**Serum metabolite levels across antibiotic treatment and E. coli bladder infection in female C57BL/6 mice**

Serum was taken from four groups of female C57BL/6 mice. One group was untreated and uninfected. A second was uninfected and had received broad-spectrum antibiotics (neomycin, ampicillin, vancomycin and metronidazole) in drinking water for 14 days to deplete the gut microbiota. The other two were sampled 3 days and 28 days after the uropathogenic Escherichia coli strain CFT073 was instilled into the bladder through a catheter. The serum was analysed by negative-mode reversed-phase LC-MS.

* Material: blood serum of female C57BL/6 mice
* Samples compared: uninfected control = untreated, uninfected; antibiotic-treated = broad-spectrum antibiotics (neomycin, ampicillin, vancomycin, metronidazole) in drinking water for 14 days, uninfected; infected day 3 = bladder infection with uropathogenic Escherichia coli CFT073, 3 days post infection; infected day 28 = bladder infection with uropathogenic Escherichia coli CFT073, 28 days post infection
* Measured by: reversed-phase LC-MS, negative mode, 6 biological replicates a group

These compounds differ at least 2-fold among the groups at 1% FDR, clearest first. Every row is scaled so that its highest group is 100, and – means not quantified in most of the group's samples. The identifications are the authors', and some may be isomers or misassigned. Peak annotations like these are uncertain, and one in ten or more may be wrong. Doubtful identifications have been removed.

* Phenol sulfate: uninfected control = 100, antibiotic-treated = <1, infected day 3 = 42, infected day 28 = 84
* Indoxyl sulfate: uninfected control = 78, antibiotic-treated = <1, infected day 3 = 47, infected day 28 = 100
* Equol sulfate: uninfected control = 99, antibiotic-treated = <1, infected day 3 = 57, infected day 28 = 100
* Hippuric acid: uninfected control = 100, antibiotic-treated = 1, infected day 3 = 40, infected day 28 = 94
* 12-HETE: uninfected control = 21, antibiotic-treated = 26, infected day 3 = 100, infected day 28 = 96
* Phenyllactic acid: uninfected control = 100, antibiotic-treated = 25, infected day 3 = 41, infected day 28 = 82
* Deoxyuridine: uninfected control = 33, antibiotic-treated = 25, infected day 3 = 43, infected day 28 = 100
* Thymidine: uninfected control = 27, antibiotic-treated = 23, infected day 3 = 33, infected day 28 = 100
* N-Acetyltryptophan: uninfected control = 40, antibiotic-treated = 100, infected day 3 = 46, infected day 28 = 62

Phenol sulfate, indoxyl sulfate, equol sulfate and hippuric acid all depend on gut bacteria. All four fall to near zero in the antibiotic-treated mice, as expected when that microbial metabolism is lost. 12-HETE is highest in both infected groups, and thymidine and deoxyuridine peak at day 28. Serum 12-HETE partly reflects platelet activation during clotting.